## Shoot primary metabolites of a brassinosteroid receptor quadruple mutant of Arabidopsis thaliana after 6 days of water withholding

The quadruple mutant combines the weak bri1-301 allele with bak1-3, brl1-1 and brl3-1, impairing the brassinosteroid receptors BRI1, BRL1 and BRL3 and the co-receptor BAK1, so the plants are largely insensitive to brassinosteroids and dwarfed. Soil-grown mutants were watered or had water withheld for six days before shoots were profiled by GC-TOF mass spectrometry, with amounts normalized to an internal standard and fresh weight.

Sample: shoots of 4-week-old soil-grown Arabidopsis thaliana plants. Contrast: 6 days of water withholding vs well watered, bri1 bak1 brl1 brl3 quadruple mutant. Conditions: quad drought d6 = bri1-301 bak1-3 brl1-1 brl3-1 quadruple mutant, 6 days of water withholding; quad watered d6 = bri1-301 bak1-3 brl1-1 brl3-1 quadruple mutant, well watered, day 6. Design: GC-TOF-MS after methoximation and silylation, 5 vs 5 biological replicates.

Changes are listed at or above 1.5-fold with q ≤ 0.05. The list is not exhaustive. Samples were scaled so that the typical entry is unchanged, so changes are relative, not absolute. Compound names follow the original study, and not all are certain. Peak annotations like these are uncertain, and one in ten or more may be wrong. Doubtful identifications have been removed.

Of 65 compounds tested, 5 were higher and 3 lower in “quad drought d6” than in “quad watered d6”.

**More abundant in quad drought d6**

| molecule | fold | replicates agreeing |
| --- | --- | --- |
| Raffinose | 13× | 5/5 |
| Fumaric acid | 2× | 5/5 |
| Proline | 1.9× | 5/5 |
| Tryptophan | 1.6× | 5/5 |
| Tyrosine | 1.5× | 5/5 |

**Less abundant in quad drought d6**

| compound | fold | replicates agreeing |
| --- | --- | --- |
| Spermidine | 2.2× | 5/5 |
| Phosphate | 2× | 5/5 |
| 2-Oxoglutaric acid | 1.7× | 5/5 |

Raffinose rose strongly and proline, tryptophan and tyrosine rose modestly. Spermidine, phosphate and 2-oxoglutarate fell. Values are per fresh weight, so tissue water loss contributes to apparent increases.